# Escherichia coli BW25113 metabolites during growth on acetate compared with glucose

Escherichia coli K-12 strain BW25113 was grown in M9 minimal medium with either acetate or glucose as the sole carbon source and sampled in exponential phase. Acetate enters central metabolism as acetyl-CoA, so cells growing on it must run the glyoxylate shunt and gluconeogenesis to make sugars, and they grow more slowly than on glucose. Metabolites were quantified by targeted LC-MS/MS against a 13C-labelled E. coli extract.

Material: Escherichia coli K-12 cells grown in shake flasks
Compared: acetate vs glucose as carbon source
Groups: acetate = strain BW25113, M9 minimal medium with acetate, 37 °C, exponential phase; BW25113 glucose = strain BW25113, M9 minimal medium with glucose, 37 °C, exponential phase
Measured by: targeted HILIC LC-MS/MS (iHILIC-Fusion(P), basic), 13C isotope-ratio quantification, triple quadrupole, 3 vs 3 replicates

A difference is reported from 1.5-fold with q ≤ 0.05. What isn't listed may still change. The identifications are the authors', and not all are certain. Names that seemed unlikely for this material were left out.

Of 74 compounds compared, 13 were higher and 9 lower in “acetate” than in “BW25113 glucose”.

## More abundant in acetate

| Compound | Fold | Same direction in |
| --- | --- | --- |
| Pantothenic acid | 12× | 3/3 |
| Histidinol | 5.9× | 3/3 |
| Ketoleucine | 4× | 3/3 |
| Pyridoxamine | 3.4× | 3/3 |
| Riboflavin | 2.3× | 3/3 |
| Malic acid | 1.9× | 3/3 |
| Succinic acid | 1.8× | 3/3 |
| 2,3-Dihydroxy-3-methylvaleric acid | 1.8× | 3/3 |
| gamma-Glu-Cys | 1.7× | 3/3 |
| Leucine or Isoleucine | 1.7× | 3/3 |
| N-Acetylputrescine | 1.7× | 3/3 |
| Aspartic acid | 1.7× | 3/3 |
| Adenosine | 1.6× | 3/3 |

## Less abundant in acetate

| Name | Fold | Same direction in |
| --- | --- | --- |
| Pentose phosphate | 3.9× | 3/3 |
| Isopentenyl pyrophosphate or Dimethylallyl pyrophosphate | 3.7× | 3/3 |
| Deoxyribose phosphate | 2.8× | 3/3 |
| 5-Aminoimidazole ribonucleotide | 2.7× | 3/3 |
| dCMP | 2.1× | 3/3 |
| Guanine | 1.8× | 3/3 |
| 7,8-Dihydropteroic acid | 1.7× | 3/3 |
| Glycine | 1.6× | 3/3 |
| Carbamoylaspartic acid | 1.6× | 3/3 |

Malate and succinate are higher on acetate, which fits carbon entering through the TCA cycle and glyoxylate shunt. Sugar-phosphate and nucleotide precursors fall, including pentose phosphate, deoxyribose phosphate and 5-aminoimidazole ribonucleotide. Pantothenate, the precursor of coenzyme A, shows the largest rise.